# Metabolites in Dendrobium officinale flower fermentation broth at the start of mixed-culture fermentation (positive ion mode)

The flowers of the medicinal orchid Dendrobium officinale were homogenized in a liquid medium and inoculated with a mixed microbial culture for a long liquid fermentation. This sample was taken immediately after inoculation and homogenization, before incubation, and so reflects the starting material before microbial conversion. Compounds were profiled by untargeted reversed-phase LC-MS/MS in positive ion mode.

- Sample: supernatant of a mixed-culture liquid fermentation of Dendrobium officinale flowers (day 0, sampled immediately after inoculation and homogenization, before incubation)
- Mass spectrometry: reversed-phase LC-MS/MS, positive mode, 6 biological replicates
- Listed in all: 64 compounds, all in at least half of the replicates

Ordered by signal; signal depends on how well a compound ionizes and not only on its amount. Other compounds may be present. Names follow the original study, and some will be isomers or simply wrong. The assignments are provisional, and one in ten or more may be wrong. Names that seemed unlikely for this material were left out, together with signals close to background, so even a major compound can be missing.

| Rank | Metabolite |
| --- | --- |
| 1 | N-Fructosyl isoleucine |
| 2 | Leucine |
| 3 | Choline |
| 4 | Pyroglutamic acid |
| 5 | Nicotinic acid |
| 6 | N-(1-Deoxy-1-fructosyl)phenylalanine |
| 7 | Tyrosine |
| 8 | Guanine |
| 9 | Phenylalanine |
| 10 | N-(1-Deoxy-1-fructosyl)tyrosine |
| 11 | Betaine |
| 12 | Trigonelline |
| 13 | Adenine |
| 14 | 1-Methyladenosine |
| 15 | Uracil |
| 16 | Proline |
| 17 | N-Acetylglucosamine |
| 18 | Lysine |
| 19 | Pipecolic acid |
| 20 | Pyridoxine |
| 21 | GABA |
| 22 | Glycerol |
| 23 | 12,13-DiHOME |
| 24 | Cytosine |
| 25 | Cyclo(Pro-Thr) |
| 26 | Spermidine |
| 27 | MG 18:2 |
| 28 | LPC 18:0 |
| 29 | Abscisic acid |
| 30 | Methionine sulfoxide |
| 31 | Ala-Pro |
| 32 | Histidine |
| 33 | Xanthine |
| 34 | Arg-Phe |
| 35 | Cyclo(Ala-Pro) |
| 36 | Pro-Pro |
| 37 | Vanillin |
| 38 | Glutamine |
| 39 | Phosphocholine |
| 40 | 4-Hydroxybenzoic acid |
| 41 | Methionine |
| 42 | Gln-Leu |
| 43 | Cyclo(Leu-Pro) |
| 44 | Asp-Ile |
| 45 | Cyclo(Gly-Pro) |
| 46 | Asp-Phe |
| 47 | Syringaldehyde |
| 48 | Riboflavin |
| 49 | Phe-Ile |
| 50 | Ornithine |
| 51 | Rutin |
| 52 | Cyclo(His-Pro) |
| 53 | Sinapic acid |
| 54 | Asn-Ile |
| 55 | Pheophorbide A |
| 56 | Phe-Pro |
| 57 | N-Acetylputrescine |
| 58 | Pro-Phe |
| 59 | Deoxyguanosine |
| 60 | Lys-Leu |
| 61 | Tryptophan |
| 62 | Deoxyadenosine |
| 63 | Maculosin |
| 64 | 5'-Methylthioadenosine |

Fructosyl amino acids (Amadori products of isoleucine, phenylalanine and tyrosine) rank near the top. These compounds form when reducing sugars react with amino acids, often during heating or drying of plant material. Free amino acids such as leucine, tyrosine and phenylalanine are also prominent, along with choline, the osmolyte betaine and the pyridine alkaloid trigonelline. Several cyclic dipeptides (diketopiperazines) appear at lower levels.